# PE O-16:1_20:5

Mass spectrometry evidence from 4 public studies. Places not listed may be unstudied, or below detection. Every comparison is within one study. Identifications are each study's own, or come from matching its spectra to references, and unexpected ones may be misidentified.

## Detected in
- kidney marrow (Danio rerio) | 1 study
- blood serum (Homo sapiens) | 1 study
- heart (Mus musculus) | 1 study
- kidney (Mus musculus) | 1 study

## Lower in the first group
- two-hit HFpEF (high-fat diet + L-NAME) vs control [heart tissue of mice]: 1.6-fold (n=3)
- ischemia-reperfusion injury (45 days) vs uninjured, young mice [kidneys of male C57BL/6J mice]: 1.7-fold (n=3)